## Fecal metabolites of older adults without osteoporosis in Hainan, China (positive-mode LC-MS)

Stool from community-dwelling adults aged 50 or over in Haikou, Hainan, with lumbar spine T-scores above the osteoporosis cut-off of -2.5, was extracted with cold methanol. The extract was profiled by untargeted reverse-phase liquid chromatography–mass spectrometry in positive ion mode. The study examined fecal metabolites alongside gut microbiota and serum S-equol, a bacterial product of soy isoflavones with oestrogen-like activity.

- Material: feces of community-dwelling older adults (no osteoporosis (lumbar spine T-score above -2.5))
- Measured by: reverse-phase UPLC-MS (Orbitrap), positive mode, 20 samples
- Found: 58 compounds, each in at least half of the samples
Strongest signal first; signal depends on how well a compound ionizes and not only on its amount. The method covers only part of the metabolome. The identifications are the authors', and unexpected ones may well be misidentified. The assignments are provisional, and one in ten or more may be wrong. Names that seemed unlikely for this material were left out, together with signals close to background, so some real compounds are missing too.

Leu-Pro; Tryptophan; Sphingosine; Val-Leu; LPE 16:0; Linoleoyl ethanolamide; N1,N8-Diacetylspermidine; N1-Acetylspermidine; Glutamic acid; Pro-Phe; Stearoyl ethanolamide; Pro-Ile; Gly-Leu; Val-Val; 7-Ketodeoxycholic acid; Aspartic acid; Leu-Val; Ala-Leu; Ser-Leu; Ribose; Leu-Tyr; Phe-Val; Bilirubin; N-Acetylhistamine.
Ile-Thr; PC 18:1_18:1; LPC 18:1; LPE 18:0; Thymine; Lys-Val; Ser-Ile; Lys-Ile; Trp-Pro; 5-Acetylamino-6-amino-3-methyluracil; Serine; 12,13-DiHOME; Leu-Hyp; Stachydrine; Tyr-Leu; Ile-Trp; Ornithine; GABA; Guanosine; Kynurenic acid; Tyramine; CAR 5:0; Putrescine; Thr-Phe.
Pro-Arg; Hyp-Ile; Glycine; Met-Val; Taurodeoxycholic acid; Phe-Phe; Coproporphyrin III; Citric acid; Lys-Pro; Hyp-Leu.

Dipeptides such as Leu-Pro, Val-Leu, Pro-Phe and Pro-Ile are prominent throughout, as expected from protein breakdown in the gut. Acetylated polyamines (N1-acetylspermidine and N1,N8-diacetylspermidine) and N-acylethanolamines (linoleoyl and stearoyl ethanolamide) also rank high. Tryptophan is near the top, and its metabolite kynurenic acid is detected lower down.